# Acetaminophen

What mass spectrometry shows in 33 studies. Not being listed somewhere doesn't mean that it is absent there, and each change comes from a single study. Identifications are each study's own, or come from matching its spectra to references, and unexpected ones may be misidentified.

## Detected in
blood serum (Homo sapiens)  13 studies
blood plasma (Homo sapiens)  9 studies
urine (Homo sapiens)  6 studies
feces (Homo sapiens)  3 studies
carotid atherosclerotic plaque (Homo sapiens)  1 study
colostrum (Homo sapiens)  1 study

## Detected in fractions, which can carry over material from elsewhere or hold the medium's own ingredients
urine, extracellular vesicles (Homo sapiens)  1 study

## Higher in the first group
EDTA blood plasma of adults; transplant recipients at acute GvHD onset vs healthy sibling donors: 1.6x (n=12)
human serum; chronic kidney disease vs healthy: 12x (n=9)